# Arg-Asn

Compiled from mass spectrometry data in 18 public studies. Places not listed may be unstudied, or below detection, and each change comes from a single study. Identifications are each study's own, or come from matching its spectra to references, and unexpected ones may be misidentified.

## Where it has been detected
  feces (Homo sapiens); 3 studies
  liver (Mus musculus); 3 studies
  feces (Mus musculus); 2 studies
  whole body (Anopheles coluzzii with Plasmodium falciparum); 1 study
  cecal contents (Gallus gallus); 1 study
  liver (Gallus gallus); 1 study
  stomach (Homo sapiens); 1 study
  diabetic foot ulcer (Homo sapiens with Staphylococcus aureus); 1 study
  semen (Homo sapiens); 1 study
  feces (Mus musculus with Rhizopus microsporus); 1 study
  intestinal contents (Mus musculus); 1 study
  intestinal contents (Mus musculus with Escherichia coli); 1 study
  stomach (Mus musculus); 1 study
  liver (Rattus norvegicus); 1 study
  intestine (Seriola dumerili); 1 study

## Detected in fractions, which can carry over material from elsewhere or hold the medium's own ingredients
  cultured cells, culture medium (Enterococcus faecium); 1 study
  culture medium (Escherichia coli); 1 study

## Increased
  Rhizopus microsporus var. rhizopodiformis gavage vs PBS gavage — feces of mice — 3.5-fold (n=5)